== Targeted GC-MS metabolite panel of UHT-pasteurized cow milk ==

Commercial UHT-pasteurized cow milk with 3.5% fat was sampled before any fermentation. It is the starting material for a kefir study that follows how the lactic acid bacterium Lactococcus lactis and the acetic acid bacterium Acetobacter fabarum reshape milk metabolites in sequence. Polar metabolites were extracted with hot water, trimethylsilyl-derivatized and measured against a fixed list of about forty standards, with each value normalized to a ribitol internal standard.

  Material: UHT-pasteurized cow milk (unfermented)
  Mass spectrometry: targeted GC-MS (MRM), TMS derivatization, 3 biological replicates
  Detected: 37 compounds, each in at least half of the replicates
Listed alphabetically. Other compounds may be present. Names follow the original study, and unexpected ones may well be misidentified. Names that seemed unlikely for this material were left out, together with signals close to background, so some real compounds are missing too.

  2-Hydroxyglutaric acid
  2-Oxoglutaric acid
  4-Hydroxyproline
  Alanine
  Aspartic acid
  beta-Alanine
  Cholesterol
  Citric acid
  Fructose
  Fumaric acid
  Galactose
  Glucaric acid
  Gluconic acid
  Glucose
  Glutamic acid
  Glycerol
  Glycerol 3-phosphate
  Glycine
  Isoleucine
  Leucine
  Lysine
  Malic acid
  myo-Inositol
  Ornithine
  Pantothenic acid
  Phenylalanine
  Proline
  Putrescine
  Pyroglutamic acid
  Serine
  Spermidine
  Succinic acid
  Threonine
  Tryptophan
  Tyrosine
  Urea
  Valine

The panel covers sugars, amino acids, organic acids, polyamines and cholesterol.